11-Ketoetiocholanolone sulfate

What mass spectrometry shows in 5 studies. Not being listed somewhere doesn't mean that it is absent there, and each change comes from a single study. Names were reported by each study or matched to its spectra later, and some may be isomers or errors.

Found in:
urine (Homo sapiens) — 3 studies
feces (Felis catus) — 1 study
meconium (Homo sapiens) — 1 study